# Oleamide

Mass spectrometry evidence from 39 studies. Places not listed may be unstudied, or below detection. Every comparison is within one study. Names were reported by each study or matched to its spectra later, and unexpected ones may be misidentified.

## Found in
blood serum (Homo sapiens) [5 studies]
blood serum (Mus musculus) [5 studies]
blood plasma (Homo sapiens) [4 studies]
feces (Mus musculus) [4 studies]
feces (Homo sapiens) [2 studies]
hippocampus (Mus musculus) [2 studies]
feces (Rattus norvegicus) [2 studies]
feces (Sus scrofa) [2 studies]
aerial parts (Brassica oleracea with Xanthomonas campestris) [1 study]
feces (Felis catus) [1 study]
cecal contents (Gallus gallus) [1 study]
seminal plasma (Homo sapiens) [1 study]
diabetic foot ulcer (Homo sapiens with Staphylococcus aureus) [1 study]
colon (Macaca fascicularis) [1 study]
colon contents (Mus musculus) [1 study]
frontal lobe (Mus musculus) [1 study]
gastrocnemius muscle (Mus musculus) [1 study]
blood plasma (Mus musculus) [1 study]
cecal contents (Mus musculus) [1 study]
gut contents (Mus musculus) [1 study]
liver (Mus musculus) [1 study]
brain (Rattus norvegicus) [1 study]
blood serum (Rattus norvegicus) [1 study]